Metabolites in roots of Monochasma savatieri grown without a host

Monochasma savatieri is a root hemiparasitic herb of the broomrape family (Orobanchaceae) that is used in traditional Chinese medicine. It can grow on its own or attach to the roots of host plants through haustoria. These plants were pot-grown without a host, and their roots were extracted and profiled by reversed-phase liquid chromatography–mass spectrometry in negative ion mode.

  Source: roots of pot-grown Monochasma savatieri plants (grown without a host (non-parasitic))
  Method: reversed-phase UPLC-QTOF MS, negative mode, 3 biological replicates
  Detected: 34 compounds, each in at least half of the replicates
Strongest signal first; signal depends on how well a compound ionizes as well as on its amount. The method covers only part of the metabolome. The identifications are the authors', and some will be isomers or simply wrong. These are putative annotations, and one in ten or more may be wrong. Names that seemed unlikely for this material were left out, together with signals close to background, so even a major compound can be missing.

  Mannitol
  Citric acid
  Verbasoside
  Malic acid
  Feruloyl hexose
  Succinic acid
  UDP-glucose
  LPC 18:2
  Acteoside
  LPC 18:3
  Fructose
  FA 18:2
  Glutamic acid
  Threonic acid
  Sedoheptulose
  9,12,13-TriHOME
  PI 16:0_18:2
  Glucose 6-phosphate
  Palmitic acid
  Stachyose
  Tryptophan
  Ferulic acid
  Inosine
  3,4-Dihydroxybenzaldehyde
  LPE 16:0
  Caffeic acid
  Arabinose
  LPE 18:1
  Sinapic acid
  2-Isopropylmalic acid
  4-Hydroxybenzoic acid
  Xanthosine
  Glutathione disulfide
  Quercetin

Mannitol leads the list, followed by organic acids of the citric acid cycle such as citric, malic and succinic acid. The phenylethanoid glycosides verbasoside and acteoside, typical of the order Lamiales to which the broomrape family belongs, are prominent, as are hydroxycinnamic acids and their conjugates (feruloyl hexose, ferulic, caffeic and sinapic acid). Intensities in negative ion mode also reflect how readily each compound ionizes, so the ranking is only a rough guide to relative amounts.